# Metabolites remaining in fetal bovine serum medium after 24 h of mixed Candida albicans and Staphylococcus aureus biofilm growth

Candida albicans SC5314 and Staphylococcus aureus Newman were co-cultured for 24 hours as a mixed biofilm in 50% fetal bovine serum, and the supernatant was collected. It was extracted with cold chloroform, methanol and water, silylated and analysed by GC-Orbitrap mass spectrometry against authentic standards.

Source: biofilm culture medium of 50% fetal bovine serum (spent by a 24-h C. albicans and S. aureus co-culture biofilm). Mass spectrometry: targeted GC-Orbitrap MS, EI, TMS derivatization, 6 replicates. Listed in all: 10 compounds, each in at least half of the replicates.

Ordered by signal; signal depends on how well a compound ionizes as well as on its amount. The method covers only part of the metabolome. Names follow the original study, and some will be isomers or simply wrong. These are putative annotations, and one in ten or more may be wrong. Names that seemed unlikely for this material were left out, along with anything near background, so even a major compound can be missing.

Glycine; myo-Inositol; Stearic acid; Palmitic acid; Lactic acid; Succinic acid; Isoleucine; Serine; Glutamic acid; Aspartic acid.

Glycine and myo-inositol lead the list. Glutamate and aspartate are weak.